**Sphingolipids, diglycerides and cholesteryl esters in human breast cancer cell lines**

A panel of 52 human breast cancer cell lines, cultured in RPMI 1640 with fetal bovine serum, was profiled by targeted lipidomics. Three mesenchymal-like lines were also sampled after exposure to 2-deoxy-D-glucose, which inhibits glycolysis, or to vehicle. Positive-mode HILIC LC-MS/MS captured the neutral and sphingoid-base lipid classes.

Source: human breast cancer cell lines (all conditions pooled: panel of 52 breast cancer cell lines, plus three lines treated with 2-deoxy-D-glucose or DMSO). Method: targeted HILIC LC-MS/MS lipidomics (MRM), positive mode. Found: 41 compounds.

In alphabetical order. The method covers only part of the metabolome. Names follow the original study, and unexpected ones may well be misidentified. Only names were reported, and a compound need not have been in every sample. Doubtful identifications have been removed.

- CE 18:1
- CE 18:2
- CE 20:4
- Cer 18:1;O2/16:0
- Cer 18:1;O2/18:0
- Cer 18:1;O2/20:0
- Cer 18:1;O2/22:0
- Cer 18:1;O2/24:0
- Cer 18:1;O2/24:1
- DG 16:0_18:1
- DG 16:0_18:2
- DG 16:1_18:1
- DG 18:0_18:1
- DG 18:0_18:2
- DG 18:1_18:1
- DG 18:1_18:2
- HexCer 18:1;O2/16:0
- HexCer 18:1;O2/22:0
- HexCer 18:1;O2/24:1
- LacCer 18:1;O2/16:0
- LacCer 18:1;O2/18:0
- LacCer 18:1;O2/24:0
- LacCer 18:1;O2/24:1
- SM 32:1;O2
- SM 33:1;O2
- SM 34:0;O2
- SM 34:1;O2
- SM 34:2;O2
- SM 35:1;O2
- SM 36:1;O2
- SM 36:2;O2
- SM 38:1;O2
- SM 38:2;O2
- SM 39:1;O2
- SM 40:1;O2
- SM 40:2;O2
- SM 41:1;O2
- SM 41:2;O2
- SM 42:1;O2
- SM 42:2;O2
- SM 42:3;O2

Most entries are sphingolipids: ceramides, hexosylceramides and lactosylceramides built on a d18:1 sphingoid base, and sphingomyelins given only as summed compositions. Diglycerides and three cholesteryl esters (18:1, 18:2 and 20:4) make up the rest. Cholesteryl esters are stored in lipid droplets.